Lipids detected by MALDI imaging in human iPSC-derived dorsal forebrain organoids

Dorsal forebrain organoids were grown for 60 days from human induced pluripotent stem cells, using inhibition of BMP and TGF-beta signalling to drive neural induction. At this stage they contain neural rosettes, which are clusters of neuroprogenitors, surrounded by immature neurons. The organoids were frozen in fish gelatin, porcine gelatin or water, cut into thin sections and imaged by MALDI mass spectrometry in positive and negative ion modes. Lipids were named by matching accurate masses to lipid databases.

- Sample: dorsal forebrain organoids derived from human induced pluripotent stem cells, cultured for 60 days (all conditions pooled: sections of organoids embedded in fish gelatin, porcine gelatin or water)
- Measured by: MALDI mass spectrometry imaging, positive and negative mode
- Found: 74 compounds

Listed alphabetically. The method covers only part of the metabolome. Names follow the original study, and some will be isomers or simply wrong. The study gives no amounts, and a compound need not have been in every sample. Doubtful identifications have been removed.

- Cer 34:0;O2
- Cer 34:1;O2
- Cer 36:1;O2
- FA 16:1
- FA 18:1
- FA 18:2
- FA 20:3
- FA 20:4
- FA 22:4
- FA 22:5
- FA 22:6
- LPC 16:0
- LPC 16:1
- LPC 18:0
- LPC 18:1
- LPC 18:2
- LPE 18:0
- LPE 18:1
- LPE 18:2
- LPE 20:4
- LPI 18:0
- PA 32:1
- Palmitic acid
- PC 32:0
- PC 34:1
- PC 36:1
- PC 36:3
- PC 38:5
- PE 32:1
- PE 34:1
- PE 34:2
- PE 36:1
- PE 36:2
- PE 36:4
- PE 38:4
- PE 38:5
- PE 38:6
- PE 40:4
- PE 40:5
- PE 40:6
- PE O-34:1
- PE O-36:1
- PE O-36:2
- PE O-36:4
- PE O-36:5
- PE O-38:6
- PE O-38:7
- PE O-40:5
- PE O-40:6
- PE O-40:7
- PG 34:1
- PI 34:1
- PI 34:2
- PI 36:1
- PI 36:2
- PI 36:3
- PI 36:4
- PI 38:3
- PI 38:4
- PI 38:5
- PI 38:6
- PS 34:1
- PS 36:1
- PS 36:2
- PS 38:4
- PS 40:5
- PS 40:6
- SM 34:1;O2
- SM 36:1;O2
- SM 38:1;O2
- SM 40:1;O2
- SM 40:2;O2
- SM 42:1;O2
- Stearic acid

The list covers the main membrane lipid classes: phosphatidylethanolamines, many of them ether-linked, along with phosphatidylinositols, phosphatidylserines, phosphatidylcholines, sphingomyelins, ceramides and lysophospholipids. Free polyunsaturated fatty acids typical of neural membranes, such as FA 20:4 and FA 22:6, were also detected. Because names rest on accurate mass alone, each is a sum composition that may cover several isomers, and ether PE species cannot be split into alkyl and plasmalogen forms.